# Targeted bile acid panel in stool of healthy postmenopausal women

Stool was collected from postmenopausal women who served as cancer-free controls in a case–control study of estrogen-receptor-positive breast cancer. The samples were freeze-dried, extracted, and measured with a targeted bile acid panel, with concentrations expressed per unit dry mass. The liver makes primary bile acids (cholic and chenodeoxycholic acid) from cholesterol and conjugates them with glycine or taurine. In the gut, bacteria remove these conjugates and convert the primary acids into secondary forms such as deoxycholic and lithocholic acid and their oxo and iso derivatives.

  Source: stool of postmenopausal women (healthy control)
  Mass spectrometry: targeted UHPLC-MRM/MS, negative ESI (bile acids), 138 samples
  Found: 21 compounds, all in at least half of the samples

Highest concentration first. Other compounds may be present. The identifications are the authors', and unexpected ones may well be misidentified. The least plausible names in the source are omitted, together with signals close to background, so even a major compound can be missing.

compound,found_in
Deoxycholic acid,138/138
Lithocholic acid,138/138
7-Ketolithocholic acid,138/138
Dehydrolithocholic acid,138/138
Isolithocholic acid,138/138
12-Ketolithocholic acid,136/138
Chenodeoxycholic acid,138/138
Cholic acid,138/138
p-Cresol sulfate,138/138
Glycodeoxycholic acid,138/138
Glycochenodeoxycholic acid,138/138
Glycocholic acid,138/138
Taurochenodeoxycholic acid,138/138
7-Ketodeoxycholic acid,122/138
Taurodeoxycholic acid,135/138
12-Ketochenodeoxycholic acid,118/138
Glycolithocholic acid,138/138
Taurocholic acid,138/138
Glycoursodeoxycholic acid,132/138
Taurolithocholic acid,104/138
Tauroursodeoxycholic acid,94/138

Within this panel, the secondary bile acids deoxycholic and lithocholic acid lead. They are followed by 7-ketolithocholic acid, a bacterially oxidized form of chenodeoxycholic acid, and by the lithocholic derivatives dehydro- and isolithocholic acid. Unconjugated primary acids and all glycine and taurine conjugates sit far lower, which fits extensive bacterial deconjugation and 7-dehydroxylation in the colon. p-Cresol sulfate is not a bile acid; it is a host-sulfated product of bacterial tyrosine metabolism that was included in the assay. The 138 samples outnumber the 70 control women described in the study, so they are not one sample per woman.